# Digalloylglucose

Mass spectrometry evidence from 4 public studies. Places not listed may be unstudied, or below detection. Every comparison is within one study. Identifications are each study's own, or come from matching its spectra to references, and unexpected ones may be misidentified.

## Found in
* leaf (Camellia sinensis) | 1 study
* fruit (Fragaria × ananassa) | 1 study

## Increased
* 50 vs 30 days after pollination [exocarp of developing Juglans mandshurica fruit]: 3.1x (n=3)
* 70 vs 30 days after pollination [exocarp of developing Juglans mandshurica fruit]: 4.2x (n=3)
* 90 vs 30 days after pollination [exocarp of developing Juglans mandshurica fruit]: 14x (n=3)
* post-herbivory (6 weeks after leaf beetle feeding) vs no herbivory [surface-sterilized leaves of field-grown Camellia sinensis (cultivar Zhuyeqi) tea plants]: 2.1x (n=3)